Title: Primary metabolites across salt treatment in wild-type and cytokinin-signalling mutant Arabidopsis seedlings

AHP2, AHP3 and AHP5 are histidine phosphotransfer proteins that relay the cytokinin signal from the receptors to the nucleus. ARR1, ARR10 and ARR12 are type-B response regulators, the transcription factors that carry out cytokinin responses. Triple mutants in either set are almost entirely blind to cytokinin, and such mutants are reported to tolerate salt better. Ten-day-old seedlings of wild type and each triple mutant were moved to sucrose-free half-strength MS agar with 0 or 200 mM NaCl for 24 hours, and whole seedlings were profiled by GC-MS.

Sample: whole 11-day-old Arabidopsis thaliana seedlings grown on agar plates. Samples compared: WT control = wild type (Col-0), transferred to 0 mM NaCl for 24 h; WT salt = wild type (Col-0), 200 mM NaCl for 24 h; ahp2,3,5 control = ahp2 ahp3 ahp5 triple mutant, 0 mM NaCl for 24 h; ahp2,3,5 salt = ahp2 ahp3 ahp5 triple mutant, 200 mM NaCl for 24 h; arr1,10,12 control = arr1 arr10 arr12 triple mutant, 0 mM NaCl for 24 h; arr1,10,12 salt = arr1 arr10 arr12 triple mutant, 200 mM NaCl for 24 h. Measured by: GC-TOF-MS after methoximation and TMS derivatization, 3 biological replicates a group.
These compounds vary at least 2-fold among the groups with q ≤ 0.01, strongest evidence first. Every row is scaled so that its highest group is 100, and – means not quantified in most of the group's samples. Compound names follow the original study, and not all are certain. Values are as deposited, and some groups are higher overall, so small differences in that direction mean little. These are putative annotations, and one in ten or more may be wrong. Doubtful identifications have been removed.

Metabolite	WT control	WT salt	ahp2,3,5 control	ahp2,3,5 salt	arr1,10,12 control	arr1,10,12 salt
Asparagine	4	4	54	73	59	100
Glutamine	4	3	100	63	93	67
Serine	8	43	15	100	11	95
Isomaltose	5	2	62	51	67	100
Ribose	100	26	10	18	<1	<1
Glycerol 3-phosphate	2	10	<1	3	2	100
1,3-Diaminopropane	2	9	20	100	4	74
Histidine	11	17	35	100	42	81
Phenylalanine	14	31	20	71	2	100
myo-Inositol	14	21	43	100	30	98
Fructose	100	7	69	13	37	26
Fumaric acid	100	21	38	9	26	14
Glucose	84	18	100	58	63	79
cis-Caffeic acid	36	19	100	86	60	77
Suberic acid	54	3	100	3	36	15
Proline	7	18	4	100	18	91
Tyrosine	12	19	100	46	45	46
Ascorbic acid	4	7	62	100	36	88
Raffinose	6	13	19	100	3	43
Trehalose	38	21	84	61	78	100
Glutaric acid	15	11	32	69	3	100
Galactinol	41	22	89	98	51	100
Glutamic acid	24	37	34	87	28	100
Homoserine	71	41	100	80	14	13
cis-Aconitic acid	100	28	5	4	35	6
Threonine	25	42	54	100	31	88
Sucrose	20	42	44	100	32	75
Glyceric acid	100	24	31	60	17	27
Threonic acid	22	20	100	96	50	83
Alanine	38	68	40	100	28	75
2-Oxoglutaric acid	87	46	100	29	32	9
Benzoic acid	27	29	80	100	68	97
cis-Sinapic acid	48	23	100	62	47	70
Fructose 6-phosphate	58	22	97	80	61	100
Isoleucine	32	65	73	100	39	63
Phosphate	100	80	50	52	49	67
Citric acid	91	100	73	58	51	41

Glutamine, asparagine and isomaltose are highest in the mutant groups. Ribose, fumaric acid and fructose peak in untreated wild type. Proline and serine are highest in the salt-treated mutants, and serine is also raised by salt in wild type.